# Fecal metabolites of PCOS-model mice given Yulin Tong Bu herbal formula, negative ion mode

Young female C57BL/6 mice were treated with antibiotics and then fed a high-fat diet with daily DHEA injections to model polycystic ovary syndrome. One group also received Yulin Tong Bu, a traditional Chinese multi-herb decoction, by daily gavage at 38.68 g/kg for 20 days, and the other did not. Fecal pellets were profiled by untargeted liquid chromatography-mass spectrometry.

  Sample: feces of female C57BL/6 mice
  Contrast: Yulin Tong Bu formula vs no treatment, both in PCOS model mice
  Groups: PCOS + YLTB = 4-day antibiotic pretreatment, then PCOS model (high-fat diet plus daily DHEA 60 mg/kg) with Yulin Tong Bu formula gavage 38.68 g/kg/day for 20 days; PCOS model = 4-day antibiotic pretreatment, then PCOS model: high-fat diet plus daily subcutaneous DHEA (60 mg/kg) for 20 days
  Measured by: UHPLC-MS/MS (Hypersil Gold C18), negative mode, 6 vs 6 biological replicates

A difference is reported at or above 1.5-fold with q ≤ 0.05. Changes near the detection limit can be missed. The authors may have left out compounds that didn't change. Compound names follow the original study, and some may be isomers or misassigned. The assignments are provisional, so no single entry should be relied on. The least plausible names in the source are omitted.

Of 8 compounds compared, 7 were higher and none lower in “PCOS + YLTB” than in “PCOS model”.

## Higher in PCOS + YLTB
Molecule,Factor,Same direction in,q
Stachyose,35-fold,6/6,9e-06
Dihydrocaffeic acid,32-fold,6/6,0.0001
Gluconolactone,28-fold,6/6,0.0001
2-Isopropylmalic acid,22-fold,6/6,1e-05
Isoquercitrin,17-fold,6/6,0.0006
cis-Aconitic acid,9.4-fold,6/6,0.003
4-Pyridoxic acid,4-fold,6/6,0.0003

The metabolites that rise with the formula include stachyose and isoquercitrin, which are plant constituents, and dihydrocaffeic acid, a gut-microbial product of plant caffeic acids. They may come from the decoction, directly or after microbial conversion, rather than reflect changes in host metabolism. Only metabolites the authors had already flagged as differing among groups were reported.